Proline (entries 1 to 228 of 913)

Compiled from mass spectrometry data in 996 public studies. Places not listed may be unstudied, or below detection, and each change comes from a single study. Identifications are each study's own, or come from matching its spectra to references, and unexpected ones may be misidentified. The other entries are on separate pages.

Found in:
• blood plasma (Homo sapiens) [57 studies]
• blood serum (Mus musculus) [52 studies]
• blood serum (Homo sapiens) [51 studies]
• feces (Mus musculus) [49 studies]
• feces (Homo sapiens) [42 studies]
• liver (Mus musculus) [31 studies]
• blood plasma (Mus musculus) [22 studies]
• blood serum (Rattus norvegicus) [14 studies]
• cecal contents (Mus musculus) [13 studies]
• urine (Homo sapiens) [12 studies]
• colon contents (Mus musculus) [12 studies]
• brain (Mus musculus) [11 studies]
• heart (Mus musculus) [10 studies]
• saliva (Homo sapiens) [8 studies]
• blood (Homo sapiens) [8 studies]
• leaf (Arabidopsis thaliana) [7 studies]
• rumen fluid (Bos taurus) [7 studies]
• cultured cells (Escherichia coli) [6 studies]
• RAW264.7 cells (Mus musculus) [6 studies]
• cultured cells (Saccharomyces cerevisiae) [6 studies]
• cultured cells (Staphylococcus aureus) [6 studies]
• milk (Bos taurus) [5 studies]
• hippocampus (Mus musculus) [5 studies]
• colon (Mus musculus) [5 studies]
• blood plasma (Rattus norvegicus) [5 studies]
• feces (Rattus norvegicus) [5 studies]
• blood serum (Sus scrofa) [5 studies]
• blood plasma (Bos taurus) [4 studies]
• head (Drosophila melanogaster) [4 studies]
• cecal contents (Gallus gallus) [4 studies]
• red blood cells (Homo sapiens) [4 studies]
• bone marrow-derived macrophages (Mus musculus) [4 studies]
• intestinal contents (Mus musculus) [4 studies]
• gastrocnemius muscle (Mus musculus) [4 studies]
• cecal contents (Rattus norvegicus) [4 studies]
• liver (Rattus norvegicus) [4 studies]
• cultured cells (Salmonella enterica) [4 studies]
• leaf (Arabidopsis thaliana with Pseudomonas syringae) [3 studies]
• mycelium (Aspergillus fumigatus) [3 studies]
• blood serum (Bos taurus) [3 studies]
• larva (Danio rerio) [3 studies]
• HEK293 cells (Homo sapiens) [3 studies]
• MDA-MB-231 cells (Homo sapiens) [3 studies]
• breast milk (Homo sapiens) [3 studies]
• cerebral cortex (Mus musculus) [3 studies]
• kidney (Mus musculus) [3 studies]
• leaf (Nicotiana tabacum) [3 studies]
• blood serum (Ovis aries) [3 studies]
• leaf (Solanum lycopersicum) [3 studies]
• cultured cells (Thalassiosira pseudonana) [3 studies]
• wine (Vitis vinifera) [3 studies]
• root (Arabidopsis thaliana) [2 studies]
• shoot (Arabidopsis thaliana) [2 studies]
• feces (Bos taurus) [2 studies]
• rectal contents (Bos taurus) [2 studies]
• cultured cells (Candida glabrata) [2 studies]
• rumen fluid (Capra hircus) [2 studies]
• seed (Chenopodium quinoa) [2 studies]
• cultured cells (Chlamydomonas reinhardtii) [2 studies]
• cultured cells (Chlorella sp.) [2 studies]
• intestinal contents (Cyprinus carpio) [2 studies]
• liver (Eleutheronema tetradactylum) [2 studies]
• hepatopancreas (Eriocheir sinensis) [2 studies]
• blood serum (Gallus gallus) [2 studies]
• liver (Homo sapiens) [2 studies]
• follicular fluid (Homo sapiens) [2 studies]
• nasal lavage fluid (Homo sapiens) [2 studies]
• U2OS cells (Homo sapiens) [2 studies]
• A549 cells (Homo sapiens) [2 studies]
• AGS cells (Homo sapiens) [2 studies]
• colon (Homo sapiens) [2 studies]
• HEK293T cells (Homo sapiens) [2 studies]
• cerebrospinal fluid (Homo sapiens) [2 studies]
• synovial fluid (Homo sapiens) [2 studies]
• sputum (Homo sapiens) [2 studies]
• Jurkat cells (Homo sapiens) [2 studies]
• THP-1 cells (Homo sapiens) [2 studies]
• cultured cells (Klebsiella pneumoniae) [2 studies]
• cultured cells (Komagataella phaffii) [2 studies]
• intestinal contents (Larimichthys crocea) [2 studies]
• promastigotes (Leishmania donovani) [2 studies]
• shoot (Lotus japonicus) [2 studies]
• blood plasma (Macaca mulatta with Plasmodium knowlesi) [2 studies]
• root (Medicago sativa) [2 studies]
• bone marrow-derived dendritic cells (Mus musculus) [2 studies]
• testis (Mus musculus) [2 studies]
• placenta (Mus musculus) [2 studies]
• stomach (Mus musculus) [2 studies]
• tumor-associated macrophages (Mus musculus) [2 studies]
• hepatocellular carcinoma (Mus musculus) [2 studies]
• immortalized bone marrow-derived macrophages (Mus musculus) [2 studies]
• quadriceps muscle (Mus musculus) [2 studies]
• embryonic fibroblasts (Mus musculus) [2 studies]
• liver (Oncorhynchus mykiss) [2 studies]
• grain (Oryza sativa) [2 studies]
• blood plasma (Ovis aries) [2 studies]
• longissimus dorsi muscle (Ovis aries) [2 studies]
• cultured cells (Phaeodactylum tricornutum) [2 studies]
• cultured cells (Prochlorococcus marinus) [2 studies]
• cultured cells (Pseudomonas aeruginosa) [2 studies]
• esophagus (Rattus norvegicus) [2 studies]
• kidney (Rattus norvegicus) [2 studies]
• cultured cells (Schizosaccharomyces pombe) [2 studies]
• leaf (Solanum tuberosum) [2 studies]
• tuber (Solanum tuberosum) [2 studies]
• cultured cells (Streptococcus pneumoniae) [2 studies]
• heart (Sus scrofa) [2 studies]
• immature Sertoli cells (Sus scrofa) [2 studies]
• biceps femoris muscle (Sus scrofa) [2 studies]
• feces (Sus scrofa) [2 studies]
• blood plasma (Sus scrofa) [2 studies]
• Sertoli cells (Sus scrofa) [2 studies]
• colon contents (Sus scrofa) [2 studies]
• milk (Sus scrofa) [2 studies]
• leaf (Triticum aestivum) [2 studies]
• bloodstream form (Trypanosoma brucei) [2 studies]
• leaf (Vitis vinifera) [2 studies]
• seawater (microbial community) [2 studies]
• whey (Acetobacter fabarum with Lactococcus lactis with Bos taurus) [1 study]
• whey (Acetobacter ghanensis with Lactococcus lactis with Bos taurus) [1 study]
• cultured cells (Acidithiobacillus ferrooxidans) [1 study]
• cultured cells (Acinetobacter baumannii) [1 study]
• intestinal contents (Acrossocheilus fasciatus) [1 study]
• salivary gland (Aedes aegypti) [1 study]
• cultured cells (Aeromonas veronii) [1 study]
• venom (Agkistrodon piscivorus) [1 study]
• skin (Ahaetulla prasina) [1 study]
• cultured cells (Alexandrium pacificum) [1 study]
• leaf (Amaranthus caudatus) [1 study]
• seed (Amaranthus caudatus) [1 study]
• leaf (Amaranthus cruentus) [1 study]
• seed (Amaranthus cruentus) [1 study]
• leaf (Amaranthus hypochondriacus) [1 study]
• seed (Amaranthus hypochondriacus) [1 study]
• jejunal contents (Anas platyrhynchos) [1 study]
• larva (Anisakis simplex) [1 study]
• embryo (Anopheles gambiae) [1 study]
• abdomen (Apis mellifera) [1 study]
• hindgut (Apis mellifera) [1 study]
• hemolymph (Apis mellifera) [1 study]
• liver (Aquarana catesbeiana) [1 study]
• leaf (Arabidopsis lyrata) [1 study]
• leaf (Arabidopsis thaliana with Botrytis cinerea) [1 study]
• whole plant (Arabidopsis thaliana) [1 study]
• seedling (Arabidopsis thaliana) [1 study]
• aerial parts (Arabidopsis thaliana) [1 study]
• seed (Arabidopsis thaliana) [1 study]
• root (Arachis hypogaea) [1 study]
• shoot (Arachis hypogaea) [1 study]
• conidia (Aspergillus nidulans) [1 study]
• fruiting body (Auricularia heimuer) [1 study]
• grain (Avena sativa) [1 study]
• coelomic fluid (Azumapecten farreri) [1 study]
• cultured cells (Bacteria) [1 study]
• taproot (Beta vulgaris) [1 study]
• brain (Bombus terrestris) [1 study]
• hemolymph (Bombus terrestris) [1 study]
• midgut (Bombyx mori) [1 study]
• whole organism (Bombyx mori) [1 study]
• Malpighian tubules (Bombyx mori) [1 study]
• whole larva (Bombyx mori) [1 study]
• liver (Bos grunniens) [1 study]
• rumen fluid (Bos grunniens) [1 study]
• milk (Bos grunniens) [1 study]
• jejunum (Bos grunniens) [1 study]
• jejunum (Bos grunniens with Escherichia coli) [1 study]
• jejunum (Bos grunniens with Escherichia coli with Pediococcus pentosaceus) [1 study]
• liver (Bos taurus) [1 study]
• rumen epithelium (Bos taurus) [1 study]
• jejunal contents (Bos taurus) [1 study]
• mammary epithelial cells (Bos taurus) [1 study]
• mammary gland (Bos taurus) [1 study]
• venom (Bothrops moojeni) [1 study]
• guard cells (Brassica napus) [1 study]
• shoot (Brassica napus) [1 study]
• aerial parts (Brassica oleracea with Xanthomonas campestris) [1 study]
• root (Brassica rapa) [1 study]
• milk (Bubalus bubalis) [1 study]
• venom (Bungarus multicinctus) [1 study]
• whole organism (Caenorhabditis elegans) [1 study]
• young adult (Caenorhabditis elegans) [1 study]
• copepodite (Calanus helgolandicus with Calanus finmarchicus) [1 study]
• leaf (Camelina sativa) [1 study]
• leaf (Camellia sinensis) [1 study]
• tea infusion (Camellia sinensis) [1 study]
• milk (Camelus bactrianus) [1 study]
• cultured cells (Candida albicans) [1 study]
• cultured cells (Candidatus Fonsibacter ubiquis) [1 study]
• ovary (Canis lupus familiaris) [1 study]
• blood serum (Canis lupus familiaris) [1 study]
• blood plasma (Canis lupus familiaris) [1 study]
• inflorescence (Cannabis sativa) [1 study]
• blood plasma (Capra hircus) [1 study]
• skeletal muscle (Capra hircus) [1 study]
• skin (Capra hircus) [1 study]
• rectal contents (Capra hircus) [1 study]
• blood serum (Capra hircus) [1 study]
• milk (Capra hircus) [1 study]
• feces (Capra hircus) [1 study]
• ovary (Capra hircus) [1 study]
• uterus (Capra hircus) [1 study]
• shoot apical meristem (Carica papaya) [1 study]
• cultured cells (Chaetoceros affinis) [1 study]
• seed (Chenopodium album) [1 study]
• seed (Chenopodium formosanum) [1 study]
• leaf (Chimonobambusa quadrangularis) [1 study]
• cultured cells (Chlorella) [1 study]
• fruit pith (Citrus reticulata) [1 study]
• pistil (Clematis) [1 study]
• visceral mass (Corbicula fluminea) [1 study]
• cultured cells (Coscinodiscus granii) [1 study]
• cultured cells (Coscinodiscus granii with Lagenisma coscinodisci) [1 study]
• sperm (Crassostrea gigas) [1 study]
• oocytes (Crassostrea gigas) [1 study]
• CHO cells (Cricetulus griseus) [1 study]
• venom (Crotalus durissus) [1 study]
• venom (Crotalus viridis) [1 study]
• needle (Cryptomeria fortunei) [1 study]
• leaf (Cucumis sativus) [1 study]
• hindgut (Cyprinus carpio) [1 study]
• hindgut (Cyprinus carpio with Aeromonas hydrophila) [1 study]
• mycelium (Cytospora chrysosperma) [1 study]
• venom (Daboia siamensis) [1 study]
• xylem (Dalbergia odorifera) [1 study]
• larva (Danio rerio with Streptococcus pneumoniae) [1 study]
• intestine (Danio rerio) [1 study]
• venom (Dendroaspis polylepis) [1 study]
• tuber (Dioscorea polystachya) [1 study]